Crotonic acid

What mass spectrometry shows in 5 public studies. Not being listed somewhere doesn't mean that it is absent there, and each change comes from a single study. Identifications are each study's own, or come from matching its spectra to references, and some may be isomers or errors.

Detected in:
- feces (Mus musculus) | 2 studies
- blood plasma (Homo sapiens) | 1 study
- feces (Homo sapiens) | 1 study
- colon contents (Mus musculus) | 1 study

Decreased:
- paeonol 100 mg/kg vs vehicle, both with 3% DSS colitis, in feces of male BALB/c mice: 2x (n=8)
- sulfasalazine 500 mg/kg vs vehicle, both with 3% DSS colitis, in feces of male BALB/c mice: 1.6x (n=8)